**Eflornithine for one hour versus untreated bloodstream-form Trypanosoma brucei: small molecules**

Eflornithine (difluoromethylornithine, DFMO) irreversibly inhibits ornithine decarboxylase. This enzyme converts ornithine to putrescine, the first committed step of polyamine synthesis. The drug is used together with nifurtimox against late-stage African sleeping sickness. Here, cultured bloodstream-form Trypanosoma brucei strain 427 was exposed to 500 µM eflornithine for one hour and compared with untreated cells by LC-MS.

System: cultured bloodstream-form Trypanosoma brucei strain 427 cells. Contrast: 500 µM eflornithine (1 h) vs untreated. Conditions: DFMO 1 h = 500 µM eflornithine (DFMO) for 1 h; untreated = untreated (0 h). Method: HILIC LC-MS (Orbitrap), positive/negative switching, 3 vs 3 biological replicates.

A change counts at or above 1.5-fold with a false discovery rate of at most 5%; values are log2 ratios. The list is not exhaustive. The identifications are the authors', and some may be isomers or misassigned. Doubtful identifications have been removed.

Of 89 compounds tested, 1 was higher and none lower in “DFMO 1 h” than in “untreated”.

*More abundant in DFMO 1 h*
* N-Acetylornithine | +1.1, 3/3 agree

N-acetylornithine rises after one hour of treatment, while ornithine itself does not yet pass the test. This acetylated form of the ornithine decarboxylase substrate is an early sign of the block.